Sterol differences in the cerebellum of 68-week versus 6-week-old female C57BL/6J mice

Cerebella were dissected from female C57BL/6J mice at 6 weeks and at 68 weeks of age. The older mice model middle to early old age. Sterols were saponified, derivatized with picolinic acid and quantified by liquid chromatography with ion mobility mass spectrometry. Cholesterol synthesis in the rodent brain is high during development and myelination and slows in adulthood.

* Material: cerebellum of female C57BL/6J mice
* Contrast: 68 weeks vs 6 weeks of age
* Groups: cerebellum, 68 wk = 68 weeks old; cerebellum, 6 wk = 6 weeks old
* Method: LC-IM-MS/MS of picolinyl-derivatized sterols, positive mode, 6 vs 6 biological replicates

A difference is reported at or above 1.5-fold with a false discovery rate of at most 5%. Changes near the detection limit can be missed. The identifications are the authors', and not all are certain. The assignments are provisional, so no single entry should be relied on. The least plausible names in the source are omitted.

Of 14 compounds tested, 1 was higher and 2 lower in “cerebellum, 68 wk” than in “cerebellum, 6 wk”.

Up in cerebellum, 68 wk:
metabolite	fold	same direction in
Campesterol	1.7×	6/6

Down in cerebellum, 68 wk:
compound	fold	same direction in
5,6alpha-Epoxycholesterol	2.1×	6/6
24,25-Dihydrolanosterol	1.5×	6/6

The lanosterol-derived intermediate 24,25-dihydrolanosterol is lower in older cerebellum, which fits slower sterol synthesis after development. Campesterol is a plant sterol that comes only from the diet, so its brain level reflects dietary intake over the animal's life. 5,6alpha-epoxycholesterol can partly form by autoxidation during handling.